## Polar metabolites of human blood plasma detected by positive-mode HILIC LC-MS

Plasma was separated by a gentle low-speed spin from heparinised blood of fasted healthy adults. It was quenched in cold aqueous methanol, deproteinised by ultrafiltration, and analysed by zwitterionic HILIC with Orbitrap mass spectrometry in positive ion mode.

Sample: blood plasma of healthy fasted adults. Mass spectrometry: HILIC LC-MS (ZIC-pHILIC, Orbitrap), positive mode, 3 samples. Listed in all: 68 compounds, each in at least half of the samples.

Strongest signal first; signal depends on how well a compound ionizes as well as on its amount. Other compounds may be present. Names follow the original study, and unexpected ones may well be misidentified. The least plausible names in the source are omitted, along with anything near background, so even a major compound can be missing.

Molecule	Seen in
Carnitine	3/3
Stachydrine	3/3
Betaine	3/3
Arginine	3/3
Creatinine	3/3
Glutamine	3/3
Proline	3/3
Phenylalanine	3/3
Tryptophan	3/3
CAR 2:0	3/3
Creatine	3/3
Valine	3/3
CAR 10:0	3/3
Caffeine	3/3
Histidine	3/3
Glycerophosphocholine	3/3
Methionine	3/3
Citrulline	3/3
Hypaphorine	3/3
Tyrosine	3/3
Ergothioneine	3/3
Hippuric acid	3/3
Threonine	3/3
Glucosamine	3/3
CAR 3:0	3/3
Methyllysine	3/3
CAR 8:0	3/3
1-Methyladenosine	3/3
CAR 4:0	3/3
CAR 12:0	3/3
Adenosine	3/3
CAR 5:0	3/3
4-Aminobenzoic acid	3/3
CDP-choline	3/3
3-Carboxypropyl trimethylammonium	3/3
Trimethyllysine	3/3
CAR 6:0	3/3
Dimethyllysine	3/3
Kynurenine	3/3
Pantothenic acid	3/3
Adenine	3/3
Methylhistidine	3/3
Phenylalanine betaine	3/3
Nicotinamide	3/3
N-Acetylornithine	3/3
2-Aminoadipic acid	3/3
N-Acetylglucosamine	3/3
N-Acetylglutamic acid	3/3
Cytidine	3/3
Glutamic acid methyl ester	3/3
N-Acetylarginine	3/3
Dimethylguanosine	3/3
CAR 14:0	3/3
Phosphocreatine	3/3
N-Acetylleucine or N-Acetylisoleucine	3/3
N2-Acetyllysine	3/3
S-Adenosylhomocysteine	2/3
1-Methylguanosine	3/3
N6-Acetyllysine	3/3
GDP-glucose	3/3
Hercynine	3/3
NADH	3/3
Inosine	3/3
Argininosuccinic acid	3/3
S-Adenosylmethionine	3/3
Biotin	3/3
Dimethylhistidine	2/3
NADPH	2/3

Carnitine, stachydrine, betaine, arginine, creatinine and glutamine lead the list, along with essential amino acids and a series of acylcarnitines, the carnitine esters that shuttle fatty acids into mitochondria. Dietary compounds such as caffeine, stachydrine and hypaphorine are readily measured.